## Polar metabolites in blood serum of 2-month-old male C57BL/6J mice (HILIC, positive ion mode)

Serum from young adult male C57BL/6J mice was profiled as the youngest reference point in a study of serum metabolism during natural ageing. Hydrophilic interaction chromatography with positive-ion detection favours choline-containing lipids, carnitines, amino acids and other basic or zwitterionic compounds.

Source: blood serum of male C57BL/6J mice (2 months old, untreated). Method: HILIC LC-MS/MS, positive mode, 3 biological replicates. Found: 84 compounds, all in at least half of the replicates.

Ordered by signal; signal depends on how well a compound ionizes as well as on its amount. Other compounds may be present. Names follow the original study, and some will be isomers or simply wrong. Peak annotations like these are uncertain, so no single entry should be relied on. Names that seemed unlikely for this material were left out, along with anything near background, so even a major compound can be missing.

* LPC 18:2
* CAR 2:0
* LPC 18:0
* PC 16:0_18:2
* Carnitine
* 5-Aminovaleric acid betaine
* Glycerophosphocholine
* Betaine
* PC 18:1_18:1
* PC 16:0_22:6
* Creatine
* Nicotinamide
* Arginine
* SM 34:1;O2
* 3-Methylhistidine
* Choline
* Isobutyrylcarnitine
* Urea
* 1-Methylhistidine
* LPC 17:0
* Proline
* CAR 16:0
* Creatinine
* Stachydrine
* SM 18:1;O2/24:1
* LPC O-16:0
* CAR 18:2
* Hypoxanthine
* CAR 3:0
* LPC 15:0
* LPE 18:2
* Histidine
* Phenylalanine
* MG 18:0
* CAR 14:0
* 5'-Methylthioadenosine
* CAR 6:0
* PC 16:0_16:0
* Leucine
* Pro-Leu
* PC 18:0_22:6
* Tryptophan
* MG 16:0
* Anserine
* 3-Hydroxyisovalerylcarnitine
* LPE 18:1
* Corticosterone
* CAR 12:0
* Methionine
* Urocanic acid
* SM 18:1;O2/18:1
* Ala-Ala
* 12,13-DiHOME
* PC O-16:0/18:1
* PC O-16:0/20:4
* Trimethylamine N-oxide
* Tyrosine
* Sphingosine
* PC P-18:0/20:4
* CAR 8:0
* Pro-Hyp
* N-Acetylglucosamine
* PE 16:0_22:6
* PC P-18:0/22:6
* Alanine
* Citrulline
* Dimethylglycine
* Glutamine
* Pipecolic acid
* Oleoyl ethanolamide
* DG 16:0_16:0
* Taurodeoxycholic acid
* PE 18:0_22:6
* 1-Methyladenosine
* CAR 10:0
* Glycerophosphoethanolamine
* Indole-3-acetic acid
* Pro-Ser
* Adenosine
* Galactose
* Glutathione
* Pro-Asp
* Adenine
* Ursodeoxycholic acid

Lysophosphatidylcholines, especially LPC 18:2, dominate. Acetylcarnitine (CAR 2:0), free carnitine, glycerophosphocholine and betaine follow, all part of choline and carnitine metabolism. 5-Aminovaleric acid betaine and stachydrine are usually attributed to gut microbes and plant-based chow.